Metabolite changes in Plasmodium falciparum trophozoites after two hours of the spiroindolone NITD246

Magnet-purified trophozoite-stage Plasmodium falciparum 3D7 inside human red blood cells were treated for 120 minutes with the spiroindolone NITD246 at ten times its IC50, or with a DMSO vehicle. Metabolites were measured by HILIC LC-MS in positive ion mode. Spiroindolones kill parasites rapidly by inhibiting the sodium pump PfATP4. Malaria parasites digest host haemoglobin into short peptides during the trophozoite stage.

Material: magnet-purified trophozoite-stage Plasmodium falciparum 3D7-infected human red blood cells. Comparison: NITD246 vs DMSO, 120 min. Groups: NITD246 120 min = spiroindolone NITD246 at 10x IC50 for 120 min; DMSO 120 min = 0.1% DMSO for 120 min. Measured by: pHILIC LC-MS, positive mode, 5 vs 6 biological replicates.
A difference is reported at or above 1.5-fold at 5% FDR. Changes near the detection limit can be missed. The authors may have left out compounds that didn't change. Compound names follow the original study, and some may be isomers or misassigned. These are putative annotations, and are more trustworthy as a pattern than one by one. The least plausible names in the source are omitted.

Of 4 compounds tested, none was higher and 2 lower in “NITD246 120 min” than in “DMSO 120 min”.

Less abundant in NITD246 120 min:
molecule	fold_change	q
GTP	2.8-fold	0.0002
Glu-Pro	2.6-fold	1e-05

Both GTP and the dipeptide Glu-Pro were lower after NITD246 treatment. A fall in small peptides fits the reduced haemoglobin breakdown described for fast-acting antimalarials. The material is infected red blood cells, so host metabolites are included in every sample. The replicates are triplicate cultures from two independent biological experiments, not independent ones.